== Methyl salicylate 2-O-glucoside ==

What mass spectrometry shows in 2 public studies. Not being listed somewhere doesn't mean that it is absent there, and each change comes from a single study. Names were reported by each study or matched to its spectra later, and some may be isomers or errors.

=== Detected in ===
* leaf (Polygonatum kingianum) | 1 study
* phloem (Populus tremula) | 1 study
* cambium (Populus tremula) | 1 study
* expanding xylem (Populus tremula) | 1 study

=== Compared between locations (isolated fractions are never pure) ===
* Populus tremula | mature xylem vs expanding xylem | 13-fold lower (n=5)
* Populus tremula | phloem vs cambium | 3.6-fold higher (n=5)